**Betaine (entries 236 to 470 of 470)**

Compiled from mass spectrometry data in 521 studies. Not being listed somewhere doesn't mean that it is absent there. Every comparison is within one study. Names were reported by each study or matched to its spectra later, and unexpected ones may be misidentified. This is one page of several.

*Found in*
• testis (Mus musculus) [1 study]
• B16 cells (Mus musculus) [1 study]
• MPC-5 cells (Mus musculus) [1 study]
• heart left ventricle (Mus musculus) [1 study]
• feces (Mus musculus with Rhizopus microsporus) [1 study]
• hepatocellular carcinoma (Mus musculus) [1 study]
• jejunum (Mus musculus) [1 study]
• medial prefrontal cortex (Mus musculus) [1 study]
• BV-2 cells (Mus musculus) [1 study]
• feces (Mus musculus with Limosilactobacillus fermentum) [1 study]
• 4T1 tumor (Mus musculus) [1 study]
• MSIE cells (Mus musculus) [1 study]
• left ventricle (Mus musculus) [1 study]
• subcutaneous adipose tissue (Mus musculus) [1 study]
• lung (Mus musculus) [1 study]
• liver tumor (Mus musculus) [1 study]
• J2 macrophages (Mus musculus) [1 study]
• J2 macrophages (Mus musculus with Cowpox virus) [1 study]
• gut contents (Mus musculus) [1 study]
• intestinal contents (Mus musculus) [1 study]
• intestinal contents (Mus musculus with Escherichia coli) [1 study]
• stomach (Mus musculus) [1 study]
• lens (Mus musculus) [1 study]
• epididymal white adipose tissue (Mus musculus) [1 study]
• skeletal muscle (Mus musculus) [1 study]
• visceral white adipose tissue (Mus musculus) [1 study]
• embryonic stem cells (Mus musculus) [1 study]
• prostate (Mus musculus) [1 study]
• placenta (Mus musculus) [1 study]
• fetal serum (Mus musculus) [1 study]
• entorhinal cortex (Mus musculus) [1 study]
• primary visual cortex (Mus musculus) [1 study]
• embryonic fibroblasts (Mus musculus) [1 study]
• peritoneal macrophages (Mus musculus) [1 study]
• renal cortex (Mus musculus) [1 study]
• renal medulla (Mus musculus) [1 study]
• striatum (Mus musculus) [1 study]
• articular cartilage (Mus musculus) [1 study]
• bone marrow stromal cells (Mus musculus) [1 study]
• Hoxb8-ER immortalized myeloid progenitors (Mus musculus) [1 study]
• kidney (Mus musculus) [1 study]
• root (Nicotiana tabacum) [1 study]
• flower (Oldenlandia corymbosa) [1 study]
• fruit (Oldenlandia corymbosa) [1 study]
• leaf (Oldenlandia corymbosa) [1 study]
• root (Oldenlandia corymbosa) [1 study]
• stem (Oldenlandia corymbosa) [1 study]
• flower (Oldenlandia diffusa) [1 study]
• fruit (Oldenlandia diffusa) [1 study]
• leaf (Oldenlandia diffusa) [1 study]
• root (Oldenlandia diffusa) [1 study]
• stem (Oldenlandia diffusa) [1 study]
• liver (Oncorhynchus mykiss) [1 study]
• blood plasma (Oryctolagus cuniculus) [1 study]
• longissimus dorsi muscle (Oryctolagus cuniculus) [1 study]
• abdominal aorta (Oryctolagus cuniculus) [1 study]
• seed (Oryza sativa) [1 study]
• blood plasma (Ovis aries) [1 study]
• rumen fluid (Ovis aries) [1 study]
• colonic contents (Ovis aries) [1 study]
• longissimus dorsi muscle (Ovis aries) [1 study]
• milk (Ovis aries) [1 study]
• feces (Panthera tigris altaica) [1 study]
• rhizome (Paris polyphylla) [1 study]
• mycelium (Penicillium italicum) [1 study]
• mycelium (Pholiota adiposa) [1 study]
• cultured cells (Proteus mirabilis) [1 study]
• cultured cells (Pseudo-nitzschia multistriata) [1 study]
• esophagus (Rattus norvegicus) [1 study]
• kidney (Rattus norvegicus) [1 study]
• urine (Rattus norvegicus) [1 study]
• left ventricle (Rattus norvegicus) [1 study]
• INS-1 cells (Rattus norvegicus) [1 study]
• NRK-49F cells (Rattus norvegicus) [1 study]
• cultured cells (Ruegeria pomeroyi) [1 study]
• cultured cells (Saccharomyces cerevisiae) [1 study]
• cultured cells (Salmonella enterica) [1 study]
• gill (Scapharca subcrenata) [1 study]
• cultured cells (Schizosaccharomyces pombe) [1 study]
• intestine (Seriola dumerili) [1 study]
• seed (Sorghum bicolor) [1 study]
• root (Sorghum bicolor) [1 study]
• cultured cells (Streptomyces coelicolor) [1 study]
• choanosome (Stryphnus fortis) [1 study]
• immature Sertoli cells (Sus scrofa) [1 study]
• oocytes (Sus scrofa) [1 study]
• blood plasma (Sus scrofa) [1 study]
• Sertoli cells (Sus scrofa) [1 study]
• placenta (Sus scrofa) [1 study]
• heart (Sus scrofa) [1 study]
• feces (Taeniopygia guttata) [1 study]
• leaf (Triticum aestivum) [1 study]
• grain (Triticum aestivum) [1 study]
• mycelium (Verticillium dahliae) [1 study]
• seed (Vicia faba) [1 study]
• flower (Vitex negundo) [1 study]
• stem (Vitex negundo) [1 study]
• leaf (Vitex negundo) [1 study]
• leaf (Vitis vinifera) [1 study]
• wine (Vitis vinifera) [1 study]
• choanosome (Weberella bursa) [1 study]
• leaf (Zea mays) [1 study]
• soil (microbial community) [1 study]
• fermented mung bean sour liquid (microbial community with Vigna radiata) [1 study]
• pasture forage (microbial community) [1 study]
• rhizosphere soil (microbial community with Nicotiana tabacum with Glycine max) [1 study]
• facial skin (microbial community with Mus musculus) [1 study]
• rhizosphere soil (microbial community with Solanum lycopersicum) [1 study]
• rhizosphere soil (microbial community with Solanum lycopersicum with Ralstonia solanacearum) [1 study]
• rhizosphere soil (microbial community with Carthamus tinctorius) [1 study]
• compost (microbial community with Agaricus bisporus) [1 study]
• fermented vegetable (microbial community with Brassica napus with Allium chrysanthum) [1 study]
• seawater (microbial community) [1 study]
• supragingival dental plaque (microbial community with Homo sapiens) [1 study]
• cecal microbiota culture (microbial community with Mus musculus) [1 study]

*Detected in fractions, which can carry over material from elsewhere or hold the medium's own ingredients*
• cultured cells, culture medium (Acinetobacter lwoffii) [1 study]
• third-stage larva, culture medium (Anisakis pegreffii) [1 study]
• cultured cells, culture medium (Aspergillus fumigatus) [1 study]
• cultured cells, culture medium (Bacillus subtilis) [1 study]
• root exudates (Brassica rapa) [1 study]
• duodenum, mucus (Camelus bactrianus) [1 study]
• jejunum, mucus (Camelus bactrianus) [1 study]
• ileum, mucus (Camelus bactrianus) [1 study]
• cultured cells, culture medium (Coscinodiscus radiatus) [1 study]
• cultured cells, culture medium (Coscinodiscus radiatus with Marinobacter sp. CS1) [1 study]
• cultured cells, culture medium (Coscinodiscus radiatus with Mameliella sp. CS4) [1 study]
• flower, culture medium (Dendrobium officinale) [1 study]
• cultured cells, culture medium (Enterococcus faecalis) [1 study]
• cultured cells, culture medium (Enterococcus faecium) [1 study]
• culture medium (Escherichia coli) [1 study]
• cultured cells, culture medium (Escherichia coli) [1 study]
• Ect1/E6E7 cells, culture medium (Homo sapiens) [1 study]
• Ect1/E6E7 cells, culture medium (Homo sapiens with Acinetobacter lwoffii) [1 study]
• glioblastoma stem cells, culture medium (Homo sapiens) [1 study]
• glioblastoma stem cells, culture medium (Homo sapiens with Rattus norvegicus) [1 study]
• gastric cancer organoids, culture medium (Homo sapiens) [1 study]
• HepG2 cells, culture medium (Homo sapiens) [1 study]
• HCE-T cells, culture medium (Homo sapiens) [1 study]
• red blood cells, erythrocytes (Homo sapiens) [1 study]
• cultured cells, culture medium (Lacticaseibacillus rhamnosus) [1 study]
• cultured cells, culture medium (Limosilactobacillus fermentum) [1 study]
• cultured cells, culture medium (Morganella morganii) [1 study]
• MSIE cells, culture medium (Mus musculus) [1 study]
• root, root exudates (Musa acuminata) [1 study]
• cultured cells, culture medium (Proteus mirabilis) [1 study]
• cultured cells, culture medium (Providencia stuartii) [1 study]
• brain organoids, culture medium (Rattus norvegicus) [1 study]
• cultured cells, culture medium (Rhizopus microsporus) [1 study]
• cultured cells, culture medium (Saccharomyces cerevisiae) [1 study]
• cultured cells, culture medium (Saccharomyces cerevisiae with Weissella confusa) [1 study]
• cultured cells, culture medium (Staphylococcus aureus) [1 study]
• cultured cells, culture medium (Streptomyces sp. HU2014) [1 study]
• cultured cells, culture medium (Trypanosoma congolense) [1 study]
• culture medium (Trypanosoma congolense) [1 study]
• cultured cells, culture medium (Weissella confusa) [1 study]
• biological soil crust, soil water (microbial community) [1 study]
• anaerobic digester, supernatant (microbial community) [1 study]

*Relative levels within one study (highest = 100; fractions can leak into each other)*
• Vitex negundo: stem 100, flower 68, leaf 31

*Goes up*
• surgically resected human ascending aorta tissue; thoracic aortic aneurysm vs non-diseased aorta: 2.5× (n=21)
• axenic amastigotes of Leishmania lainsoni EGFP clone vs promastigotes of Leishmania lainsoni EGFP clone; axenic amastigotes vs promastigotes, both in exponential phase: 2.3× (n=4)
• brain tissue (cortex, hippocampus and thalamus) of male C57BL/6J mice; stroke ipsilateral vs sham, 1 day: 1.8× (n=6)
• colon of C57BL/6 mice; fisetin vs untreated, both with DSS-induced colitis: 2.4× (n=6)
• colonies of Bacillus siamensis BT-9-1 grown on YM agar; saline-alkali stress (pH 8.5, 0.5% NaCl) vs normal medium: 14× (n=3)
• cells of Klebsiella pneumoniae clinical isolate AJ218; pooled human serum (2 h) vs RPMI 1640 medium, strain AJ218: 1.5× (n=6)
• cells of Thalassiosira pseudonana CCMP 1335 cultures; 60 PSU vs 35 PSU salinity (96 h): 2.2× (n=4)
• Staphylococcus aureus RN4220 cells grown 5 h in basic medium; micrococcin P1 plasmid pD4-19 vs plasmid-free: 1.7× (n=3)
• culture medium of the diatom Coscinodiscus radiatus RCC 7277 (extracellular metabolites); old vs young cells, both in control medium for 3 days: 2.6× (n=5)
• definitive endoderm cells differentiated from human pluripotent stem cells vs human pluripotent stem cells; definitive endoderm vs pluripotent stem cells, wild type: 11× (n=8)
• feces of adult C57BL/6J mice; DSS-induced colitis vs untreated control: 1.7× (n=8)
• faeces of 8-week-old male C57BL/6 mice; antibiotic cocktail (3 days) vs untreated: 4.3× (n=38)
• feces of female C57BL/6J mice; antibiotic treatment vs untreated: 4.1× (n=8)
• heads of adult male Drosophila melanogaster (w1118CS); high sugar diet (7 days) vs control diet, both refed with glucose: 1.6× (n=5)
• jejunal contents of 21-day-old Bamei suckling piglets; early supplementary milk replacer vs sow's milk only: 2.2× (n=17)
• leaves of Zea mays B73 seedlings; PEG-6000 osmotic stress (96 h) vs before treatment: 2.1× (n=3)
• lenses of wild-type C57BL/6J mice; postnatal day 3 vs embryonic day 18: 1.7× (n=4)
• immortalized mouse small intestinal epithelial (MSIE) cells; 2 mM butyrate (2 days) vs untreated: 2.7× (n=4)
• dorsolateral prostate lobes of 24-week-old FVB mice; Hi-MYC vs wild type, both on control diet: 5.2× (n=6)
• dorsolateral prostate lobes of 24-week-old FVB mice; Hi-MYC vs wild type, both on high-fat diet: 4.5× (n=6)
• rhizosphere soil of tomato (Solanum lycopersicum) plants; Ralstonia solanacearum inoculated vs uninoculated, both at 25 °C: 1.6× (n=6)
• rhizosphere soil of tomato (Solanum lycopersicum) plants; Ralstonia solanacearum inoculated vs uninoculated, both at 35 °C: 2.1× (n=6)
• rhizosphere soil of flowering safflower (Carthamus tinctorius) in field plots in Yunnan; tobacco–safflower rotation at Longpan vs soybean–safflower rotation at Chenghai: 3.2× (n=6)
• rhizosphere soil of flowering safflower (Carthamus tinctorius) in field plots in Yunnan; apple orchard intercropping at Lijiang vs soybean–safflower rotation at Chenghai: 2.6× (n=6)
• rumen fluid of Zhongdian yaks; intensive feeding on total mixed ration vs pasture grazing (60 days): 9.2× (n=7)
• rumen fluid of lactating Holstein cows vs rumen fluid of Holstein growing heifers; lactating cows vs growing heifers, normal period: 2.6× (n=6)
• developing grains of Sorghum bicolor 32 days after flowering; glutinous cultivar GJH1 vs non-glutinous cultivar BTx623: 2.9× (n=3)
• developing seeds of Vicia faba; 45 vs 30 days after anthesis, grain cultivar QiDou No.2: 7× (n=6)
• developing seeds of Vicia faba; 45 vs 30 days after anthesis, vegetable cultivar TongCanXian No.7: 3.1× (n=6)
• bodies (thorax and abdomen) of adult male Drosophila melanogaster (w1118CS); high sugar diet (7 days) vs control diet, both fasted: 1.8× (n=5)
• bodies (thorax and abdomen) of adult male Drosophila melanogaster (w1118CS); high sugar diet (7 days) vs control diet, both refed with glucose: 3.8× (n=5)

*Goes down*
• knee articular cartilage of wild-type male mice; 18-month-old vs 2-month-old: 1.8× (n=6)
• axenic amastigotes of Leishmania lainsoni EGFP clone; stationary phase vs exponential phase, axenic amastigotes: 7× (n=4)
• axenic amastigotes of Leishmania lainsoni EGFP clone; potassium antimonyl tartrate (48 h) vs untreated exponential phase, axenic amastigotes: 3× (n=4)
• mouse B16 melanoma cells; DFMO vs untreated: 1.5× (n=7)
• blood serum of adults; anemia of chronic renal failure vs healthy controls: 1.6× (n=20)
• blood serum of LPS-treated mice; high-fat diet vs normal diet, both with LPS: 1.6× (n=6)
• serum of adult COVID-19 patients without major comorbidities; fatal vs asymptomatic COVID-19: 1.5× (n=16)
• blood serum of Holstein dairy cattle; lactating cows vs heifers, both under normal conditions: 3.6× (n=6)
• Brevibacterium epidermidis TRM83610 cells grown 6 days in fermentation medium; 5% NaCl vs no added NaCl: 5.7× (n=3)
• Brevibacterium epidermidis TRM83610 cells grown 6 days in fermentation medium; 10% NaCl vs no added NaCl: 9× (n=3)
• Brevibacterium epidermidis TRM83610 cells grown 6 days in fermentation medium; 15% NaCl vs no added NaCl: 12× (n=3)
• conditioned MRS medium of Lacticaseibacillus rhamnosus M2b cultures; uric acid (6400 µmol/L, 48 h) vs MRS medium alone: 2.1× (n=6)
• cultured cells of the coccolithophore Gephyrocapsa oceanica RCC1303; nitrogen stress vs nutrient replete: 3× (n=3)
• cultured cells of the haptophyte Prymnesium (Chrysochromulina) polylepis CCMP1757; nitrogen stress vs nutrient replete: 3× (n=3)
• culture medium of the diatom Coscinodiscus radiatus RCC 7277 (extracellular metabolites); Marinobacter sp. CS1 filtrate vs control medium, young cells: 3.1× (n=5)
• culture medium of the diatom Coscinodiscus radiatus RCC 7277 (extracellular metabolites); Mameliella sp. CS4 filtrate vs control medium, young cells: 2.4× (n=5)
• cultures of the diatom Thalassiosira pseudonana CCMP1335; cobalamin limitation vs cobalamin replete, both under saturating light: 5.5× (n=3)
• feces of mice; high-fat diet vs control diet: 5.8× (n=3)
• Huang Suan fermented vegetable made from young rapeseed pods and Allium chrysanthum; fermentation day 5 vs day 0: 3.3× (n=3)
• Huang Suan fermented vegetable made from young rapeseed pods and Allium chrysanthum; fermentation day 10 vs day 0: 2.3× (n=3)
• Huang Suan fermented vegetable made from young rapeseed pods and Allium chrysanthum; fermentation day 15 vs day 0: 2.4× (n=3)
• Huang Suan fermented vegetable made from young rapeseed pods and Allium chrysanthum; fermentation day 20 vs day 0: 2.3× (n=3)
• dehusked grain of Hassawi red rice (Oryza sativa); multiplex Hd2/Hd4/Hd5/GS3/GN1a/Sd1 mutant vs wild type: 1.7× (n=3)
• intestinal contents of largemouth bass (Micropterus salmoides); dietary Cetobacterium somerae LY-01 vs none, both on a high-fat diet: 5.2× (n=6)
• kidney of Sprague-Dawley rats; podophyllotoxin (20 mg/kg/day) vs control: 1.8× (n=7)
• kidney of adult male C57BL/6 mice; unilateral ischemia-reperfusion vs sham surgery (day 10): 1.6× (n=4)
• liver of mice; high-fat diet vs control diet: 1.8× (n=3)
• liver of C57BL/6 mice; postnatal day 56 vs postnatal day 21, vehicle-treated: 1.5× (n=6)
• lung of female ApoE-/- mice; smoking cessation after 3 months vs continued cigarette smoke, 6 months: 1.6× (n=9)
• human NCI-H295R adrenocortical carcinoma cells (TR SF-1 GFP luc subclone); forskolin (24 h) vs vehicle in control cells: 1.8× (n=6)
• rat NRK-49F kidney interstitial fibroblast cells; TGFβ1 (10 ng/mL, 24 h) vs vehicle, both with control siRNA: 2.7× (n=3)
• pancreatic tissue from patients with pancreatic ductal adenocarcinoma; PDAC tumor vs non-tumor pancreatic tissue: 1.6× (n=33)
• promastigotes of Leishmania lainsoni EGFP clone; stationary phase vs exponential phase, promastigotes: 4.5× (n=4)
• promastigotes of Leishmania lainsoni EGFP clone; potassium antimonyl tartrate (48 h) vs untreated exponential phase, promastigotes: 4× (n=3)
• developing seeds of Vicia faba; vegetable cultivar TongCanXian No.7 vs grain cultivar QiDou No.2, both at 45 days after anthesis: 2× (n=6)
• seminal plasma of men; gonadotropin-treated idiopathic hypogonadotropic hypogonadism vs healthy: 2.9× (n=13)

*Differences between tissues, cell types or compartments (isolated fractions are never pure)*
• Oldenlandia corymbosa; flower vs leaf: 1.6× lower (n=6)
• Vitex negundo; flower vs leaf: 1.9× higher (n=3)
• Oldenlandia corymbosa; fruit vs flower: 2.5× higher (n=6)
• Oldenlandia corymbosa; leaf vs root: 3.9× lower (n=6)
• Oldenlandia diffusa; leaf vs root: 4.1× lower (n=6)
• Mus musculus; renal medulla vs renal cortex, wild type: 1.8× higher (n=11)
• particulate matter (>0.7 µm) collected on GF/F filters from western Atlantic Ocean seawater; 175–930 m vs upper 150 m: 5.5× lower (n=19)
• Oldenlandia corymbosa; stem vs root: 15× lower (n=6)
• Oldenlandia diffusa; stem vs root: 17× lower (n=6)
• Vitex negundo; stem vs leaf: 3.2× higher (n=3)